Leaf metabolites of low- versus high-DBP-accumulating choysum (Brassica rapa var. parachinensis) varieties in uncontaminated soil

The choysum varieties Lvbao and Huaguan differ in how much of the plasticizer di-n-butyl phthalate (DBP) their leaves take up from contaminated soil, with Lvbao accumulating less. Here both were grown in pots of uncontaminated field soil in a greenhouse as a baseline. Leaves were harvested after 45 days in the pots and profiled by untargeted reverse-phase liquid chromatography–mass spectrometry in positive ion mode.

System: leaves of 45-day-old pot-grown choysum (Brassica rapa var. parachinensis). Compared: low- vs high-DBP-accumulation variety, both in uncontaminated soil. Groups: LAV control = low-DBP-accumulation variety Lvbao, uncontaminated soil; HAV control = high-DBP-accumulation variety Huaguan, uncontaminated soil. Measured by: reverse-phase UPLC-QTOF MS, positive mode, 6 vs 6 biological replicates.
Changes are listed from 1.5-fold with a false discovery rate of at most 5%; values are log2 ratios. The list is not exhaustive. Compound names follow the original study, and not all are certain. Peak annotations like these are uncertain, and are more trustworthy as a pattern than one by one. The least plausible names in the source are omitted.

Of 11 compounds compared, 1 was higher and none lower in “LAV control” than in “HAV control”.

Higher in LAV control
Nicotinamide: +0.7, 6/6 agree, q=0.02.

Nicotinamide is moderately higher in the low-accumulating variety even without DBP in the soil, so this difference appears to be a property of the variety rather than a response to the contaminant.